**PS 16:0_18:2**

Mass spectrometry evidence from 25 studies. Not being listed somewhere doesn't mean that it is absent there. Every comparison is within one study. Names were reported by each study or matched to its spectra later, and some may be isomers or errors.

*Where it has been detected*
* cultured cells (Candida albicans): 2 studies
* seed (Amaranthus caudatus): 1 study
* seed (Amaranthus cruentus): 1 study
* seed (Amaranthus hypochondriacus): 1 study
* taproot (Beta vulgaris): 1 study
* liver (Canis lupus familiaris): 1 study
* CHO-K1 cells (Cricetulus griseus): 1 study
* mycelium (Fusarium oxysporum): 1 study
* HEK293T cells (Homo sapiens): 1 study
* colorectal tumor (Homo sapiens): 1 study
* urine (Homo sapiens): 1 study
* HepG2 cells (Homo sapiens): 1 study
* breast cancer cell lines (Homo sapiens): 1 study
* liver (Mus musculus): 1 study
* EO771 cells (Mus musculus): 1 study
* skin wound (Mus musculus): 1 study
* skin (Mus musculus): 1 study
* cecal contents (Mus musculus): 1 study
* lung (Mus musculus): 1 study
* lens fiber cells (Mus musculus): 1 study
* kidney (Mus musculus): 1 study
* bone marrow-derived megakaryocytes (Mus musculus): 1 study
* megakaryocytes (Mus musculus): 1 study
* grain (Oryza sativa): 1 study
* liver (Sus scrofa): 1 study
* larva (Tenebrio molitor): 1 study

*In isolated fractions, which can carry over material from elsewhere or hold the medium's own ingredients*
* brain, synaptic junctions (Mus musculus): 1 study

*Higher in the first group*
* dehusked grain of Hassawi red rice (Oryza sativa); hd4 mutant vs wild type: 1.5-fold (n=3)
* lung of female ApoE-/- mice; cigarette smoke vs filtered air, 3 months: 1.6-fold (n=9)
* megakaryocytes from bone marrow of C57BL/6J mice; Triacsin C vs DMSO vehicle, both 7 days with thrombopoietin: 1.7-fold (n=3)

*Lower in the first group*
* kidneys of male C57BL/6J mice; ischemia-reperfusion injury (45 days) vs uninjured, young mice: 1.6-fold (n=3)
* kidneys of male C57BL/6J mice; ischemia-reperfusion injury (45 days) vs uninjured, aged mice: 2-fold (n=3)
* kidneys of 8-month-old female C57BL/6J mice; high-fat diet vs normal control chow: 2.5-fold (n=3)
* biofilm-infected diabetic skin wound tissue of C57BL/6J mice; Rhein hydrogel vs vehicle: 1.9-fold (n=3)
* taproots of greenhouse-grown sugarbeet (Beta vulgaris) plants; 40 d storage at 12 °C vs at harvest: 1.6-fold (n=6)